Metabolite changes in Plasmodium falciparum trophozoites after two hours of dihydroartemisinin

Magnet-purified Plasmodium falciparum 3D7 trophozoites in human red blood cells were incubated for 120 min with dihydroartemisinin at ten times its 50% inhibitory concentration, or with DMSO vehicle. Dihydroartemisinin kills the parasite quickly after activation by haem iron from digested haemoglobin. Metabolites were profiled by HILIC LC-MS in negative ion mode.

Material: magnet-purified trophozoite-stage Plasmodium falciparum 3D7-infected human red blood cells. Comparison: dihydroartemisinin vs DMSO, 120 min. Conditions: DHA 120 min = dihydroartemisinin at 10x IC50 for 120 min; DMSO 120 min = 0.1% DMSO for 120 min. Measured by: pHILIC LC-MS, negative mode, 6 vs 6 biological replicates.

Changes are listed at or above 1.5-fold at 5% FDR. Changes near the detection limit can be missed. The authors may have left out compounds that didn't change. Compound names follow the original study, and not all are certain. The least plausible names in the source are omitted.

Of 3 compounds compared, none was higher and 2 lower in “DHA 120 min” than in “DMSO 120 min”.

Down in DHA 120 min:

| Name | Factor | Consistent replicates |
| --- | --- | --- |
| Leu-Leu | 7.8x | 6/6 |
| Leu-Phe | 3.9x | 3/3 |

Leu-Leu falls almost eightfold and Leu-Phe about fourfold, a pattern consistent with impaired digestion of host haemoglobin. These dipeptides build up in untreated parasites over the incubation, so part of the gap reflects continued accumulation in the controls. The six replicates per group are triplicate cultures from two independent experiments, not six independent ones.